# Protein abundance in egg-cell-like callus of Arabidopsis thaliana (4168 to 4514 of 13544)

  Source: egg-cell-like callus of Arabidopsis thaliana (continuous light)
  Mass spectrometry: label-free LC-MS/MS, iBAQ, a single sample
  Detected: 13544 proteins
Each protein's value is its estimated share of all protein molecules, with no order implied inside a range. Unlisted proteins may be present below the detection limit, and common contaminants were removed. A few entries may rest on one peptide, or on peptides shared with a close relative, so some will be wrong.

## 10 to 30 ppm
gene name,protein name
AAP19-1,AP-1 complex subunit sigma-1
ABCB28,ABC transporter B family member 28
ACA2,"Calcium-transporting ATPase 2, plasma membrane-type"
ACH2,Acyl-CoA hydrolase 2
AED3,Aspartyl protease AED3
AHA11,"ATPase 11, plasma membrane-type"
AHA3,"ATPase 3, plasma membrane-type"
AHA4,"ATPase 4, plasma membrane-type"
AIG2LD,AIG2-like protein D
ALDH2C4,Aldehyde dehydrogenase family 2 member C4
APUM6,"Pumilio homolog 6, chloroplastic"
ARI1,Probable E3 ubiquitin-protein ligase ARI1
ARP,"DNA-(apurinic or apyrimidinic site) endonuclease, chloroplastic"
ARP5,Actin-related protein 5
ARS1,Protein ABA AND ROS SENSITIVE 1
At1g01210,DNA-directed RNA polymerase subunit
At1g03280,TFIIE-alpha 1
At1g04900,Protein arginine methyltransferase NDUFAF7
At1g06630,F-box/LRR-repeat protein At1g06630
At1g06720,P-loop containing nucleoside triphosphate hydrolases superfamily protein
At1g12775,"Pentatricopeptide repeat-containing protein At1g12775, mitochondrial"
At1g14300,Protein HGH1 homolog
At1g15470,Serine-threonine kinase receptor-associated protein
At1g16210,Coiled-coil domain-containing protein
At1g17350,Probable complex I intermediate-associated protein 30
At1g18250,Thaumatin-like protein
At1g18610,Galactose oxidase/kelch repeat superfamily protein
At1g20370,F14O10.3 protein
At1g20430,Uncharacterized protein
At1g20760,Uncharacterized protein At1g20760
At1g24267,"BZIP transcription factor, putative (DUF1664)"
At1g26170,ARM repeat superfamily protein
At1g27020,2-oxoadipate dioxygenase/decarboxylase
At1g31020,"Thioredoxin O2, mitochondrial"
At1g32220,"Uncharacterized protein At1g32220, chloroplastic"
At1g33780,"Electron transporter, putative (DUF179)"
At1g33810,Uncharacterized protein
AT1G34220,
At1g35220,FAM91 carboxy-terminus protein
At1g43560,"Thioredoxin Y2, chloroplastic"
At1g45110,Tetrapyrrole methylase domain-containing protein
At1g47840,Hexokinase-like 1 protein
At1g52370,Large ribosomal subunit protein uL22c
At1g62730,At1g62730
At1g63210,Transcription elongation factor SPT6-like
At1g65560,Zinc-binding dehydrogenase family protein
At1g66070,Eukaryotic translation initiation factor 3 subunit J
At1g71170,"Probable 3-hydroxyisobutyrate dehydrogenase-like 2, mitochondrial"
At1g72090,Threonylcarbamoyladenosine tRNA methylthiotransferase
At1g73620,Pathogenesis-related thaumatin superfamily protein
At1g75790,Sks18
At1g77122,At1g77122
At1g78040,Pollen Ole e 1 allergen and extensin family protein
At1g80170,Probable polygalacturonase At1g80170
At1g80890,(thale cress) hypothetical protein
At2g04865,Protein MAIN-LIKE 2
At2g05790,"glucan endo-1,3-beta-D-glucosidase"
At2g11000,Uncharacterized protein At2g11000
At2g15860,DUF7798 domain-containing protein
At2g16630,Uncharacterized protein At2g16630
At2g16900,Expressed protein
At2g18690,Transmembrane protein
At2g18990,Thioredoxin domain-containing protein 9 homolog
At2g30105,LRR repeats and ubiquitin-like domain-containing protein At2g30105
At2g30880,Uncharacterized protein At2g30880
At2g31740,S-adenosyl-L-methionine-dependent methyltransferases superfamily protein
At2g33255,Haloacid dehalogenase-like hydrolase domain-containing protein At2g33255
At2g36835,(thale cress) hypothetical protein
At2g38610,KH domain-containing protein At2g38610
At2g40090,Putative ABC1 protein At2g40090
At2g40110,Protein yippee-like
At2g41900,Zinc finger CCCH domain-containing protein 30
AT2G42450,
At2g44510,Protein BCCIP homolog
At2g44580,Zinc ion binding protein
At2g46900,AT2G46900 protein
At2g47250,Probable pre-mRNA-splicing factor ATP-dependent RNA helicase DEAH3
At3g01160,Pre-rRNA-processing ESF1-like protein
At3g01590,glucose-6-phosphate 1-epimerase
At3g02420,AT3g02420/F16B3_5
At3g02900,Low-density receptor-like protein
At3g03570,(thale cress) hypothetical protein
At3g04710,(thale cress) hypothetical protein
At3g05280,Protein YIP
At3g06040,Ribosomal protein L12/ ATP-dependent Clp protease adaptor protein ClpS family protein
At3g07320,"glucan endo-1,3-beta-D-glucosidase"
At3g07565,Myb-like domain-containing protein
At3g07810,Putative RNA-binding protein
At3g08740,Elongation factor P (EF-P) family protein
At3g11230,Protein yippee-like At3g11230
At3g12650,Transmembrane protein
At3g12860,Nucleolar protein 56
At3g12950,Trypsin family protein
At3g15290,(thale cress) hypothetical protein
At3g15360,"Thioredoxin M4, chloroplastic"
AT3G15480,
AT3G15690,
At3g23900,RNA recognition motif (RRM)-containing protein
At3g25680,SLH domain protein
At3g26990,At3g26990
At3g29130,KxDL motif protein
At3g29760,Mitochondrial import inner membrane translocase subunit TIM50
At3g43540,Initiation factor 4F subunit (DUF1350)
At3g51130,PHAF1 protein At3g51130
At3g52170,DNA binding protein
At3g54826,DNL-type domain-containing protein
At3g57340,J domain-containing protein
At3g61180,RING-type E3 ubiquitin transferase
AT3G61980,
At3g62330,Zinc knuckle (CCHC-type) family protein
At3g62920,(thale cress) hypothetical protein
At4g00390,Probable transcription factor At4g00390
At4g01700,Glycoside hydrolase family 19 catalytic domain-containing protein
AT4G13680,
AT4G14350,
At4g15010,AT4G15010 protein
At4g15930,Dynein light chain
AT4G17140,
At4g24160,1-acylglycerol-3-phosphate O-acyltransferase
At4g24805,(thale cress) hypothetical protein
At4g28070,AFG1-like ATPase family protein
At4g29590,S-adenosyl-L-methionine-dependent methyltransferases superfamily protein
At4g31460,Large ribosomal subunit protein bL28m
At4g31930,Mitochondrial glycoprotein family protein
At4g33740,Myb-like protein X
At4g33760,"Aspartate--tRNA ligase, chloroplastic/mitochondrial"
At4g39830,L-ascorbate oxidase
At5g02280,Trafficking protein particle complex subunit
At5g04520,3-oxoacyl-[acyl-carrier-protein] synthase-like protein
At5g05990,AT5g05990/K18J17_19
At5g06770,Zinc finger CCCH domain-containing protein 52
At5g09570,(thale cress) hypothetical protein
At5g10060,Uncharacterized protein At5g10060
At5g16120,Serine aminopeptidase S33 domain-containing protein
At5g16400,"Thioredoxin F2, chloroplastic"
At5g19120,AT5g19120/T24G5_20
At5g19300,At5g19300
At5g20400,(thale cress) hypothetical protein
At5g20600,AT5g20600/F7C8_190
At5g21950,Alpha/beta-Hydrolases superfamily protein
At5g24760,Alcohol dehydrogenase-like 6
At5g25070,Neurofilament light protein
At5g26880,AGL26
At5g28910,"Alpha-(1,6)-fucosyltransferase"
At5g35735,Cytochrome b561 and DOMON domain-containing protein At5g35735
At5g38840,FHA domain-containing protein
AT5G46020,
At5g46780,VQ domain-containing protein
AT5G46840,
At5g48020,2-oxoglutarate (2OG) and Fe(II)-dependent oxygenase superfamily protein
At5g49530,SIN-like family protein
AT5G50310,
At5g53310,(thale cress) hypothetical protein
AT5G58740,
At5g61330,Uncharacterized protein
At5g61660,AT5G61660 protein
At5g63010,Diphthine methyltransferase
At5g63440,UPF0235 protein At5g63440
At5g64130,(thale cress) hypothetical protein
At5g65950,Uncharacterized protein At5g65950
ATG8G,Autophagy-related protein 8g
ATJ1,"Chaperone protein dnaJ 1, mitochondrial"
ATJ15,Chaperone protein dnaJ 15
atpE,"ATP synthase epsilon chain, chloroplastic"
ATS3A,Embryo-specific protein ATS3A
BGAL9,Beta-galactosidase 9
BGLU31,Beta-glucosidase 31
BIO2,"Biotin synthase, mitochondrial"
BRCC36B,
BRIZ2,BRAP2 RING ZnF UBP domain-containing protein 2
BRM,ATP-dependent helicase BRM
BSH,Chromatin structure-remodeling complex protein BSH
BSL1,Serine/threonine-protein phosphatase BSL1
CALS10,Callose synthase 10
CAMTA2,Calmodulin-binding transcription activator 2
CAND7,Protein CANDIDATE G-PROTEIN COUPLED RECEPTOR 7
CASP,Protein CASP
CDC25,Dual specificity phosphatase Cdc25
CHR12,Probable ATP-dependent DNA helicase CHR12
CID12,Polyadenylate-binding protein-interacting protein 12
CKA1,Casein kinase II subunit alpha-1
CLPX1,"CLP protease regulatory subunit CLPX1, mitochondrial"
CM3,"Chorismate mutase 3, chloroplastic"
CML50,Probable calcium-binding protein CML50
COAE,Dephospho-CoA kinase
COG1,Conserved oligomeric Golgi complex subunit 1
COQ5,"2-methoxy-6-polyprenyl-1,4-benzoquinol methylase, mitochondrial"
COX1,Cytochrome c oxidase subunit 1
COX15,Heme A synthase COX15
CSI1,Protein CELLULOSE SYNTHASE INTERACTIVE 1
CUTA,"Protein CutA, chloroplastic"
CXE20,Carboxylesterase 20
CYCL1-1,Cyclin-L1-1
CYP21-1,Peptidyl-prolyl cis-trans isomerase CYP21-1
CYP63,Peptidyl-prolyl cis-trans isomerase CYP63
CYP65,Peptidyl-prolyl cis-trans isomerase CYP65
CYP98A3,Cytochrome P450 98A3
CYSD2,Bifunctional L-3-cyanoalanine synthase/cysteine synthase D2
CYTB5-B,Cytochrome b5 isoform B
CYTB5-C,Cytochrome B5 isoform C
DGD2,"Digalactosyldiacylglycerol synthase 2, chloroplastic"
DIT1,"Dicarboxylate transporter 1, chloroplastic"
DOF3.7,Dof zinc finger protein DOF3.7
DRT111,DNA-damage-repair/toleration protein 111
EER5,Enhanced ethylene response protein 5
emb1303,
emb1379,
emb1974,
EMB514,Protein EMBRYO DEFECTIVE 514
EML1,Protein EMSY-LIKE 1
ENODL13,Early nodulin-like protein 13
EPSIN2,Clathrin interactor EPSIN 2
EXA1,Protein ESSENTIAL FOR POTEXVIRUS ACCUMULATION 1
EYA,Protein phosphatase EYA
FAP1,Fatty-acid-binding protein 1
FH10,Formin-like protein 10
FKBP16-3,"Peptidyl-prolyl cis-trans isomerase FKBP16-3, chloroplastic"
FPGS2,Folylpolyglutamate synthase
GAMMACAL2,"Gamma carbonic anhydrase-like 2, mitochondrial"
GDPD2,Glycerophosphodiester phosphodiesterase GDPD2
GGT3,Glutathione hydrolase 3
GIF2,GRF1-interacting factor 2
GONST1,GDP-mannose transporter GONST1
GPX3,"Probable glutathione peroxidase 3, mitochondrial"
GRIP,Protein GRIP
GSNAP,Gamma-soluble NSF attachment protein
GSTL2,"Glutathione S-transferase L2, chloroplastic"
HDG1,Homeobox-leucine zipper protein HDG1
HEL,Hevein-like preproprotein
HOZ,"Non-canonical heme oxygenase HOZ, chloroplastic"
HRD3A,ERAD-associated E3 ubiquitin-protein ligase component HRD3A
HSP21.7,21.7 kDa class VI heat shock protein
HSP26.5,"26.5 kDa heat shock protein, mitochondrial"
ICDH,Peroxisomal isocitrate dehydrogenase [NADP]
IMPA9,Importin subunit alpha-9
IQD5,Protein IQ-DOMAIN 5
IQM3,IQ domain-containing protein IQM3
JMJ21,Lysine-specific demethylase JMJ21
KEG,E3 ubiquitin-protein ligase KEG
LIGB,Extradiol ring-cleavage dioxygenase
LLG1,GPI-anchored protein LLG1
LOX1,Linoleate 9S-lipoxygenase 1
LYK5,Protein LYK5
MED26C,Probable mediator of RNA polymerase II transcription subunit 26c
MED32,Mediator of RNA polymerase II transcription subunit 32
MES17,Methylesterase 17
MIK2,MDIS1-interacting receptor like kinase 2
MIND1,"Septum site-determining protein minD homolog, chloroplastic"
MitHPPK/DHPS,"Folate synthesis bifunctional protein, mitochondrial"
MKP1,Protein-tyrosine-phosphatase MKP1
ML3,MD-2-related lipid-recognition protein 3
ML5,Protein MEI2-like 5
MNS1,"Mannosyl-oligosaccharide 1,2-alpha-mannosidase MNS1"
MORF4,"Multiple organellar RNA editing factor 4, mitochondrial"
MPK2,Mitogen-activated protein kinase 2
MSR2,Protein MANNAN SYNTHESIS-RELATED 2
MTN2,5'-methylthioadenosine/S-adenosylhomocysteine nucleosidase
NAT6,Nucleobase-ascorbate transporter 6
NEDD1,Protein NEDD1
NET4B,Protein NETWORKED 4B
NFYB9,Nuclear transcription factor Y subunit B-9
NSE4B,Non-structural maintenance of chromosomes element 4 homolog B
NUDT19,"Nudix hydrolase 19, chloroplastic"
NUP35,Nuclear pore complex protein NUP35
NUP88,Nuclear pore complex protein NUP88
OPR3,12-oxophytodienoate reductase 3
OPS,Protein OCTOPUS
OVA3,"Glutamate--tRNA ligase, chloroplastic/mitochondrial"
OVA5,"Lysine--tRNA ligase, chloroplastic/mitochondrial"
P67,"Pentatricopeptide repeat-containing protein At4g16390, chloroplastic"
PAP27,Probable inactive purple acid phosphatase 27
PAS2,Very-long-chain (3R)-3-hydroxyacyl-CoA dehydratase PASTICCINO 2
PBL11,Probable serine/threonine-protein kinase PBL11
PCO3,Plant cysteine oxidase 3
PDP2,PWWP domain-containing protein 2
PER52,Peroxidase 52
PEX11A,Peroxisomal membrane protein 11A
PFK4,"ATP-dependent 6-phosphofructokinase 4, chloroplastic"
PHS2,"Alpha-glucan phosphorylase 2, cytosolic"
PLPZETA2,Phospholipase D zeta 2
PME2,Pectinesterase 2
PMP,
PNP1,"Polyribonucleotide nucleotidyltransferase 1, chloroplastic"
PPDK,"Pyruvate, phosphate dikinase 1, chloroplastic"
PRA1B3,PRA1 family protein B3
PRMT12,Probable protein arginine N-methyltransferase 1.2
PSAN,"Photosystem I reaction center subunit N, chloroplastic"
PVA41,Vesicle-associated protein 4-1
RDM4,RNA-directed DNA methylation 4
REIL1,Cytoplasmic 60S subunit biogenesis factor REI1 homolog 1
RH27,DEAD-box ATP-dependent RNA helicase 27
RH32,DEAD-box ATP-dependent RNA helicase 32
RH39,DEAD-box ATP-dependent RNA helicase 39
RHM3,"Trifunctional UDP-glucose 4,6-dehydratase/UDP-4-keto-6-deoxy-D-glucose 3,5-epimerase/UDP-4-keto-L-rhamnose-reductase RHM3"
RLPH2,Tyrosine-protein phosphatase RLPH2
rpl2-A,Large ribosomal subunit protein uL2cz/uL2cy
RPL2-C,"Large ribosomal subunit protein uL2my, C-terminal part"
RPL35D,Large ribosomal subunit protein uL29w
RRC1,Protein RRC1
RRP44A,Exosome complex exonuclease RRP44 homolog A
SAC6,Phosphoinositide phosphatase SAC6
SAL4,"Probable 3'(2'),5'-bisphosphate nucleotidase 4"
SBT2.6,Subtilisin-like protease SBT2.6
SCAMP3,Secretory carrier-associated membrane protein 3
SCD2,Coiled-coil domain-containing protein SCD2
SCL5,Scarecrow-like protein 5
SDH4,"Succinate dehydrogenase subunit 4, mitochondrial"
SEC15A,Exocyst complex component SEC15A
SG1,"protein SLOW GREEN 1, chloroplastic"
SMC5,Structural maintenance of chromosomes protein 5
SMG7,Nonsense-mediated mRNA decay factor SMG7
SPS2,Probable sucrose-phosphate synthase 2
SPY,Probable UDP-N-acetylglucosamine--peptide N-acetylglucosaminyltransferase SPINDLY
SS1,"Starch synthase 1, chloroplastic/amyloplastic"
STIC2,"Nucleoid-associated protein At2g24020, chloroplastic"
STY8,Serine/threonine-protein kinase STY8
SUVR1,Probable inactive histone-lysine N-methyltransferase SUVR1
SWAP1,SUPPRESSOR-OF-WHITE-APRICOT/SURP RNA-binding domain containing protein 1
SWI3C,SWI/SNF complex subunit SWI3C
SWO1,Protein SWOLLEN 1
TFIIA-S,Transcription initiation factor IIA subunit 2
TGD4,"Protein TRIGALACTOSYLDIACYLGLYCEROL 4, chloroplastic"
THO5B,THO complex subunit 5B
THO7B,THO complex subunit 7B
TIC56,"Protein TIC 56, chloroplastic"
TOC33,"Translocase of chloroplast 33, chloroplastic"
TOL5,TOM1-like protein 5
TON2,Probable serine/threonine-protein phosphatase 2A regulatory subunit B'' subunit TON2
TOPP6,Serine/threonine-protein phosphatase PP1 isozyme 6
TOUSLED,Serine/threonine-protein kinase TOUSLED
TPS6,"Alpha,alpha-trehalose-phosphate synthase [UDP-forming] 6"
TRB1,Telomere repeat-binding factor 1
TRS120,Trafficking protein particle complex II-specific subunit 120 homolog
TSO2,Ribonucleoside-diphosphate reductase small chain C
UBL5,Ubiquitin-like protein 5
UGLYAH,(S)-ureidoglycine aminohydrolase
UGT89C1,Flavonol 7-O-rhamnosyltransferase
UGT91C1,UDP-glycosyltransferase 91C1
UPL6,E3 ubiquitin-protein ligase UPL6
VHA-a2,V-type proton ATPase subunit a2
VRN1,B3 domain-containing transcription factor VRN1
WAVH2,Probable E3 ubiquitin-protein ligase WAVH2
WIT2,WPP domain-interacting tail-anchored protein 2
XPO1B,Protein EXPORTIN 1B
XXT1,Xyloglucan 6-xylosyltransferase 1
XYL1,Alpha-xylosidase 1
YBEY,"Endoribonuclease YBEY, chloroplastic"